**Serum lipids in stage I clear cell renal cell carcinoma compared with healthy controls (Homo sapiens)**

Serum was taken before surgery from untreated patients with stage I clear cell renal cell carcinoma and from healthy individuals of similar age. Lipids were extracted with isopropanol and profiled by reverse-phase liquid chromatography–mass spectrometry in negative ion mode. Clear cell renal carcinoma is the most common kidney cancer and is known for lipid accumulation in tumour cells, which has prompted searches for blood lipid markers that could flag early disease.

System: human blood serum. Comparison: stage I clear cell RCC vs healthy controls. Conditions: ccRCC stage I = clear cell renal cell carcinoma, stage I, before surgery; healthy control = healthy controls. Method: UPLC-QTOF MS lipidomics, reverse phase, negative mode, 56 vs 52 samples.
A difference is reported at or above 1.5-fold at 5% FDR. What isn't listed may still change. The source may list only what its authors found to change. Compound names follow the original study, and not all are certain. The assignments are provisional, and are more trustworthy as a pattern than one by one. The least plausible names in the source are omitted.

Of 11 compounds compared, none was higher and 1 lower in “ccRCC stage I” than in “healthy control”.

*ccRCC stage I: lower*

| metabolite | fold | consistent replicates |
| --- | --- | --- |
| 2-Hydroxymyristic acid | 2.7-fold | 49/50 |

2-Hydroxymyristic acid, a hydroxylated 14-carbon fatty acid, is lower in patient serum. A similar shift appears in sera from later-stage and non-clear-cell kidney cancers, so it may reflect kidney cancer in general rather than the clear cell type. Circulating free fatty acids are sensitive to fasting state and sample handling, so this should be read as a candidate marker.